Liver versus dorsal skin metabolites in nude mice after topical ethanol

This comparison sets the liver against the dorsal skin of the same nude mice, four hours after ethanol alone was applied to the skin as a vehicle control. Both tissues were homogenized in aqueous methanol and profiled by hydrophilic-interaction LC-MS in negative ion mode.

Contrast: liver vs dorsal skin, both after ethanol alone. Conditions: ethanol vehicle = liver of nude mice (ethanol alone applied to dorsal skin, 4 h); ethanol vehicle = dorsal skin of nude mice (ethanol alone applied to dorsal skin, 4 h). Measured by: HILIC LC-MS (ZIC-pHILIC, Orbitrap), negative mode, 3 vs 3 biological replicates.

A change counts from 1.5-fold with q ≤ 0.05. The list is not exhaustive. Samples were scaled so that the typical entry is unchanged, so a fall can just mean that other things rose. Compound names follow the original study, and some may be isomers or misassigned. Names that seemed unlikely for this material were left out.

Of 66 compounds tested, 22 were higher and 14 lower in “ethanol vehicle” than in “ethanol vehicle”.

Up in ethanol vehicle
AMP | 120-fold, 3/3 agree
GDP | 62-fold, 3/3 agree
GMP | 58-fold, 3/3 agree
UDP | 42-fold, 3/3 agree
Diphosphoglyceric acid | 36-fold, 3/3 agree
UMP | 25-fold, 3/3 agree
Ophthalmic acid | 12-fold, 3/3 agree
GDP-glucose | 10-fold, 3/3 agree
Phosphoglyceric acid | 8.3-fold, 3/3 agree
UDP-glucose | 7.6-fold, 3/3 agree
Gluconic acid | 6.4-fold, 3/3 agree
Glutathione disulfide | 5.3-fold, 3/3 agree
Succinic acid | 4.8-fold, 3/3 agree
NAD+ | 4.7-fold, 3/3 agree
Glycerol 2-phosphate | 3.9-fold, 3/3 agree
6-Phosphogluconic acid | 3.5-fold, 3/3 agree
Nicotinamide | 3.3-fold, 3/3 agree
Fructose 1,6-bisphosphate | 2.4-fold, 3/3 agree
Sedoheptulose 7-phosphate | 2.1-fold, 3/3 agree
CDP-choline | 1.9-fold, 3/3 agree
Glutamic acid | 1.6-fold, 3/3 agree
Ergothioneine | 1.6-fold, 3/3 agree

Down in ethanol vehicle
Arginine | 65-fold, 3/3 agree
Serine | 16-fold, 3/3 agree
Creatine | 14-fold, 3/3 agree
Uric acid | 6.7-fold, 3/3 agree
Citrulline | 4.3-fold, 2/2 agree
CTP | 4-fold, 3/3 agree
Citramalic acid | 3.9-fold, 3/3 agree
Guanosine | 3.4-fold, 3/3 agree
Asparagine | 2.6-fold, 3/3 agree
Citric acid | 2.4-fold, 3/3 agree
N-Acetylornithine | 1.7-fold, 3/3 agree
Phenylalanine | 1.6-fold, 3/3 agree
Methylhistidine | 1.6-fold, 3/3 agree

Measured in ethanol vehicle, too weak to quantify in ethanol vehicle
Phosphocreatine | 3/3 replicates

Arginine is much lower in liver, as expected from hepatic arginase. Skin is richer in creatine, and phosphocreatine was detected only in skin, possibly reflecting the muscle layer under mouse skin. The large excess of AMP, GMP and UMP in liver may partly reflect rapid ATP breakdown after tissue removal.